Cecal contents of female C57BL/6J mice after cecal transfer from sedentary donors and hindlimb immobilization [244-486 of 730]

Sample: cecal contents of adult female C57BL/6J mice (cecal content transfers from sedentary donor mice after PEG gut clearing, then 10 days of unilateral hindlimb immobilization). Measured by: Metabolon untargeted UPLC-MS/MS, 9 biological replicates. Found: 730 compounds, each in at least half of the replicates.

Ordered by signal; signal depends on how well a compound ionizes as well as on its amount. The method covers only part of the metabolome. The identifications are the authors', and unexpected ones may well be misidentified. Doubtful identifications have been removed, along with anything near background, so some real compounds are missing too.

244. LPG 18:0
245. GMP; detected in 8 of 9
246. beta-Sitosterol
247. Orotic acid
248. PC 18:1_18:2 (tentative)
249. Undecanedioic acid
250. 2-Hydroxymyristic acid
251. DG 18:2_18:3 (tentative)
252. Phe-Ala
253. Pyridoxal
254. N-Acetylaspartic acid
255. 3-(3-Hydroxyphenyl)propanoic acid; detected in 8 of 9
256. LPE P-18:0 (tentative)
257. CAR 18:1
258. CMP
259. LPE 18:0
260. Cer 18:0;O2/16:0
261. 5-Hydroxypicolinic acid
262. FA 22:3 (tentative); detected in 7 of 9
263. 4-Guanidinobutanoic acid
264. LPC 18:0
265. PC 18:2_18:2
266. LPE 16:0
267. N-Acetylserine
268. Linoleoyl ethanolamide
269. N-Formylmethionine
270. N-Acetylmethionine
271. Pyroglutamic acid
272. Pyridoxamine
273. CAR 16:0
274. N-Methylalanine
275. Ketoleucine
276. 7-Ketolithocholic acid; detected in 5 of 9
277. Enterolactone sulfate
278. N-Acetyltaurine
279. 2,4-Dihydroxybutanoic acid
280. Adenylylguanosine (tentative); detected in 7 of 9
281. Fumaric acid
282. Adenylyl(3'-5')cytidine; detected in 8 of 9
283. 2'-CMP or 3'-CMP
284. 3'-GMP; detected in 8 of 9
285. Lys-Ala
286. delta-Tocopherol
287. Methylsuccinic acid
288. FA 22:2
289. Glycerophosphoserine (tentative)
290. 2-Hydroxyadipic acid
291. AMP; detected in 5 of 9
292. Glycomuricholic acid (tentative)
293. Cer 18:0;O2/18:0 (tentative)
294. dTMP
295. Heme
296. Tyramine
297. Sebacic acid
298. S-Sulfocysteine
299. Histamine
300. Glutaric acid
301. Ribonic acid
302. Maltotriose
303. MGMG 16:0 (tentative)
304. Phenethylamine
305. CAR 18:2 (tentative)
306. Cholest-4-en-3-one
307. Mannose
308. Thiamine
309. 2-Hydroxyglutaric acid
310. Hexose diphosphate
311. N1-Acetylspermidine or N8-Acetylspermidine; detected in 7 of 9
312. 2-Piperidone; detected in 8 of 9
313. Thymine
314. FMN
315. Gulonic acid (tentative)
316. Fructoselysine
317. Formiminoglutamic acid
318. Glycitein
319. 3-Methyl-2-oxovaleric acid
320. gamma-Tocotrienol
321. Dodecanedioic acid
322. Raffinose; detected in 8 of 9
323. Kynurenic acid
324. Sedoheptulose
325. Dimethylglycine
326. FA 14:2 (tentative)
327. Diaminopimelic acid; detected in 8 of 9
328. Aconitic acid
329. N6,N6,N6-Trimethyllysine; detected in 8 of 9
330. Pyridoxine; detected in 8 of 9
331. CAR 18:0
332. LPI 16:0
333. LPC 18:1
334. Deoxycytidine; detected in 8 of 9
335. 7alpha-Hydroxy-3-oxo-4-cholestenoic acid; detected in 8 of 9
336. Guanylylcytidine; detected in 6 of 9
337. LPS 18:0 (tentative); detected in 8 of 9
338. N-Acetylproline
339. 1-Methyladenine
340. Taurodeoxycholic acid
341. Dehydrophytosphingosine (tentative)
342. Mevalonic acid; detected in 8 of 9
343. Ribulose or Xylulose
344. Methyl phosphate
345. Cytidylylcytidine (tentative); detected in 8 of 9
346. Cer 18:1;O2/18:1 (tentative)
347. Erythrose
348. PE 16:0_18:2
349. Sinapic acid
350. 3'-AMP; detected in 8 of 9
351. 4-Hydroxyphenylpyruvic acid
352. CAR 2:0
353. Cysteine
354. Cholesterol
355. 18-Methylnonadecanoic acid
356. 5-Methyluridine
357. N,N,N-Trimethyl-alanylproline betaine
358. Soyasaponin III; detected in 8 of 9
359. FA 16:1;DC (tentative)
360. LPA 18:2 (tentative)
361. Benzoic acid
362. Suberic acid
363. Taurochenodeoxycholic acid
364. Uridylyl-(3'-5')-uridine; detected in 8 of 9
365. Cer 18:1;O2/16:0;OH
366. 2-Hydroxy-3-methylbutyric acid; detected in 8 of 9
367. PC 16:0_16:0; detected in 8 of 9
368. N-Acetylhistamine; detected in 7 of 9
369. Apigenin
370. Pyroglutamylvaline
371. LPE P-16:0 (tentative)
372. PC 18:0_18:1
373. N-Acetylalanine
374. Cytidylyluridine (tentative)
375. Glucaric acid
376. Tetradecanedioic acid
377. gamma-Glu-Glu; detected in 8 of 9
378. 3-Deoxy-D-manno-octulosonic acid
379. 3-Phosphoglyceric acid
380. 3-Methyl-2-oxobutanoic acid
381. Picolinic acid
382. PE 16:0_18:1; detected in 7 of 9
383. Riboflavin
384. Docosanedioic acid; detected in 8 of 9
385. Sphingadienine
386. 2-Methylcitric acid or Homocitric acid
387. 2-Oxoarginine (tentative)
388. Campesterol
389. N6-Carboxymethyllysine; detected in 7 of 9
390. Dihydrokaempferol; detected in 8 of 9
391. Quinic acid
392. SM 18:0;O2/16:0 (tentative)
393. Ethylmalonic acid; detected in 8 of 9
394. 9,10-DiHOME sulfate
395. LPC 18:2
396. Lyxonic acid
397. Biliverdin
398. 4-Hydroxyphenyllactic acid
399. 2,3-Dihydroxyisovaleric acid
400. Mesobilirubinogen; detected in 8 of 9
401. Tyr-Gly
402. Trigonelline
403. Soyasaponin I
404. 1-Pyrroline-5-carboxylic acid
405. 4-Hydroxycinnamic acid
406. PE P-16:0/18:1 (tentative)
407. Genistein sulfate (tentative)
408. Piperidine
409. MGDG 18:2_18:2 (tentative)
410. UMP; detected in 8 of 9
411. Fructose; detected in 8 of 9
412. Uridylylcytidine (tentative); detected in 8 of 9
413. Pyruvic acid
414. Allantoin
415. SPB 20:1;O2 (tentative)
416. Catechol sulfate
417. 4-(Methylamino)butanoic acid; detected in 6 of 9
418. LPA 18:1
419. Eicosanedioic acid
420. myo-Inositol
421. Homoserine; detected in 8 of 9
422. 3-Hydroxybehenic acid (tentative); detected in 7 of 9
423. Trp-Gly
424. Oxindole
425. Protoporphyrin IX
426. Xanthosine
427. Cer 18:1;O2/18:0 (tentative)
428. Mannitol or Sorbitol
429. LPG 18:2 (tentative)
430. MGDG 16:0_18:2 (tentative)
431. Mevalonolactone; detected in 7 of 9
432. 2-Hydroxybutyric acid or 2-Hydroxyisobutyric acid; detected in 8 of 9
433. 3-Hydroxyisovaleric acid
434. 3,4-Dihydroxybutyric acid; detected in 8 of 9
435. PE 18:0_18:1; detected in 7 of 9
436. Guanylyl-(3'-5')-uridine; detected in 6 of 9
437. 3-Hydroxyadipic acid; detected in 7 of 9
438. PE 16:0_16:0 (tentative)
439. PC 16:0_20:3 (tentative)
440. Inositol trisphosphate
441. PE 16:0_20:4 (tentative)
442. Nicotianamine; detected in 8 of 9
443. Guanylyl-(3'-5')-adenosine (tentative); detected in 6 of 9
444. Glutamic acid 5-methyl ester
445. Sedoheptulose 7-phosphate; detected in 8 of 9
446. gamma-Glu-Lys
447. LPE 18:0 (tentative); detected in 8 of 9
448. PC 16:0_20:4
449. Chrysoeriol
450. dCMP
451. 1-Methylhistamine; detected in 8 of 9
452. LPA 16:0
453. LPE 17:0 (tentative); detected in 8 of 9
454. Pro-Gly
455. 2-Phosphoglyceric acid; detected in 7 of 9
456. Ferulic acid 4-sulfate
457. Linolenoyl ethanolamide; detected in 8 of 9
458. 3,5-Dihydroxyphenylpropionic acid; detected in 8 of 9
459. Adenosine 2',3'-cyclic phosphate; detected in 7 of 9
460. Tauroursodeoxycholic acid
461. N1,N8-Diacetylspermidine (tentative); detected in 6 of 9
462. N,N'-Diacetylchitobiose
463. N-Acetylcitrulline
464. FA 12:1;DC (tentative)
465. PE 18:0_18:2 (tentative); detected in 6 of 9
466. 3'-UMP
467. dAMP
468. Stearidonic acid; detected in 5 of 9
469. 7,12-Diketolithocholic acid
470. 2,3-Dihydroxybutyric acid; detected in 7 of 9
471. Valeric acid; detected in 6 of 9
472. Taurohyodeoxycholic acid; detected in 8 of 9
473. LPE 18:1
474. 1-Methyl-4-imidazoleacetic acid
475. SPB 16:0;O2 (tentative)
476. Indolelactic acid
477. dGMP
478. Pheophytin a
479. His-Ala
480. N-Linoleoyltaurine (tentative); detected in 8 of 9
481. LPE P-18:1 (tentative)
482. Cer t18:0/18:0 (tentative)
483. 3-Hydroxyphenylacetic acid; detected in 8 of 9
484. Succinoyltaurine; detected in 8 of 9
485. gamma-Glu-Leu
486. LPI 18:0